Title: TG 49:2

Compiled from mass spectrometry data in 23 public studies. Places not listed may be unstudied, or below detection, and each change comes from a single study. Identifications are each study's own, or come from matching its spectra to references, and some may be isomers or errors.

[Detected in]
- blood plasma (Homo sapiens); 5 studies
- blood serum (Homo sapiens); 3 studies
- whole body (Anopheles coluzzii with Plasmodium falciparum); 1 study
- young adult (Caenorhabditis elegans); 1 study
- adult (Caenorhabditis elegans); 1 study
- peripheral blood mononuclear cells (Homo sapiens); 1 study
- skeletal muscle (Homo sapiens); 1 study
- heart left ventricle (Homo sapiens); 1 study
- breast cancer cell lines (Homo sapiens); 1 study
- urine (Homo sapiens); 1 study
- breast milk (Homo sapiens); 1 study
- esophageal squamous cell carcinoma cells (Homo sapiens); 1 study
- OVCAR-8 cells (Homo sapiens); 1 study
- monocyte-derived macrophages (Homo sapiens with Mycobacterium tuberculosis); 1 study
- liver (Mus musculus); 1 study
- cultured cells (Mycolicibacterium smegmatis); 1 study
- berry (Vitis vinifera); 1 study

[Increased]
- blood plasma of healthy adult volunteers | 4 h after high-carbohydrate breakfast vs fasted baseline | 6.1× (n=10)
- blood plasma of healthy adult volunteers | 9 h into high-carbohydrate meal feeding vs fasted baseline | 3.9× (n=9)
- liver of female mice fed a high-fat, high-fructose, cholesterol-rich diet | hepatocyte PGC-1α4 overexpression vs Alb-Cre control, females on MASLD diet | 3× (n=10)
- liver of male mice fed a high-fat, high-fructose, cholesterol-rich diet | hepatocyte PGC-1α4 overexpression vs Alb-Cre control, males on MASLD diet | 1.6× (n=11)